Hydrophilic metabolites in glandular trichomes versus leaves of wild tomato Solanum habrochaites LA1777

Type VI glandular trichomes were brushed off frozen leaves of the wild tomato Solanum habrochaites LA1777 and compared with the remaining trichome-depleted leaf tissue. Aqueous extracts were analysed by ion-pair reversed-phase liquid chromatography with negative-mode mass spectrometry. The trichomes produce large amounts of sesquiterpenes, which draw on isoprenoid precursors made by the plastidic MEP pathway and the cytosolic mevalonate pathway.

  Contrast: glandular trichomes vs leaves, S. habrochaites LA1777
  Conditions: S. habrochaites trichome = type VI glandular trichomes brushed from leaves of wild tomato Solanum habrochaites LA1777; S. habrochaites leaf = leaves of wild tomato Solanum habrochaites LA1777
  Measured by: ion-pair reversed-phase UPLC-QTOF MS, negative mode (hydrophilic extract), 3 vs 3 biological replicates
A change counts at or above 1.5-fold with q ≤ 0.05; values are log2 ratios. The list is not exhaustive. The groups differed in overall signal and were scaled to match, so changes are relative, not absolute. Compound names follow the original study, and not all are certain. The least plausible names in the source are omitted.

Of 90 compounds compared, 26 were higher and 4 lower in “S. habrochaites trichome” than in “S. habrochaites leaf”.

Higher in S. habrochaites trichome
molecule	log2 fold change	replicates agreeing
Butyryl-CoA	+2.8	3/3
2-C-Methyl-D-erythritol 2,4-cyclodiphosphate	+2.3	3/3
2-C-Methylerythritol 4-phosphate	+2.3	3/3
3-Hydroxybutyryl-CoA	+2.2	3/3
Guanine	+2.2	3/3
1-Hydroxy-2-methyl-2-butenyl 4-diphosphate	+1.9	3/3
cGMP	+1.8	3/3
Proline	+1.6	3/3
CMP	+1.6	3/3
4-CDP-2-C-methyl-D-erythritol 2-phosphate	+1.5	3/3
Uric acid	+1.5	3/3
Cytidine	+1.4	3/3
GMP	+1.3	3/3
HMG-CoA	+1.2	3/3
CTP	+1.2	3/3
Guanosine	+1.2	3/3
NADH	+1.2	3/3
Uridine	+1.2	3/3
Lactic acid	+1.1	3/3
CDP	+1.1	3/3
Dihydroorotic acid	+0.9	3/3
NAD+	+0.9	3/3
UMP	+0.9	3/3
Pantothenic acid	+0.8	3/3
Inosine	+0.7	3/3
Valine	+0.7	3/3

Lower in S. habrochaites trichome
name	log2 fold change	replicates agreeing
Sedoheptulose 7-phosphate	-2.3	3/3
Dihydroxyacetone phosphate	-1.9	3/3
ADP-glucose	-1.8	3/3
2-Phosphoglyceric acid	-0.9	3/3

Several MEP pathway intermediates, including methylerythritol cyclodiphosphate, 2-C-methylerythritol 4-phosphate and HMBPP, are higher in trichomes, as is HMG-CoA of the mevalonate route, in line with the glands' terpenoid output. Sedoheptulose 7-phosphate and ADP-glucose are lower in trichomes. The comparison tissue is leaf after trichome removal, not intact leaf.